Title: Metabolite differences between Sulfitobacter lysogens CB-A and CB-D on complex medium at 21 h

Sulfitobacter strains CB-A and CB-D are closely related marine Roseobacter-clade bacteria carrying genetically similar temperate prophages. CB-A undergoes spontaneous prophage induction, so part of its population lyses and releases phage, whereas CB-D shows no detectable induction. Both strains were grown in a marine medium with yeast extract and tryptone and sampled 21 h after subculture, late in growth. Water-soluble metabolites were measured by reversed-phase LC-MS in negative mode and normalized to optical density.

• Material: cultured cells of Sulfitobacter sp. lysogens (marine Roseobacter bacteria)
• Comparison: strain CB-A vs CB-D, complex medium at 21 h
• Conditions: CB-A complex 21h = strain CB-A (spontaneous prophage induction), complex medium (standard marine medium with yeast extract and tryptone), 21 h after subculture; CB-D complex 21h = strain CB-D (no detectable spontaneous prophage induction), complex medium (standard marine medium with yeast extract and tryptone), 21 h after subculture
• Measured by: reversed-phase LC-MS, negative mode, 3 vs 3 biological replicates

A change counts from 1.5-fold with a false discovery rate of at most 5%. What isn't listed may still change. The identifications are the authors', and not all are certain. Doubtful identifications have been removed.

Of 48 compounds compared, 1 was higher and none lower in “CB-A complex 21h” than in “CB-D complex 21h”.

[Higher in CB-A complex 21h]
Uridine: 1.6x, 3/3 agree.

Uridine is higher in CB-A. The strains differ in their prophages and possibly in other parts of their genomes, so the difference cannot be attributed to phage induction alone.